Title: PC 18:3_18:3

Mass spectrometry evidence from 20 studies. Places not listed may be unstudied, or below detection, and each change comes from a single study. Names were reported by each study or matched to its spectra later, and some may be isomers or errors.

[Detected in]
root (Arabidopsis thaliana) [2 studies]
cultured cells (Candida albicans) [2 studies]
seed (Arabidopsis thaliana) [1 study]
midgut (Bombyx mori) [1 study]
root (Brassica rapa) [1 study]
leaf (Chimonobambusa quadrangularis) [1 study]
root (Fragaria x ananassa) [1 study]
mycelium (Glomerella cingulata) [1 study]
seed (Medicago truncatula) [1 study]
liver (Mus musculus) [1 study]
leaf (Nicotiana tabacum with Bacillus velezensis) [1 study]
leaf (Piper sarmentosum) [1 study]
flower (Piper sarmentosum) [1 study]
fruit (Piper sarmentosum) [1 study]
root (Piper sarmentosum) [1 study]
stem (Piper sarmentosum) [1 study]
larva (Thitarodes xiaojinensis) [1 study]
larva (Thitarodes xiaojinensis with Ophiocordyceps sinensis) [1 study]
anther (Triticum aestivum with Fusarium graminearum) [1 study]
berry (Vitis vinifera) [1 study]
leaf (Zea mays) [1 study]
fermented mung bean sour liquid (microbial community with Vigna radiata) [1 study]
pasture forage (microbial community) [1 study]

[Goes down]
24 h vs 1 h of fermentation — mung bean sour liquid, a traditionally fermented food — 1.9× (n=6)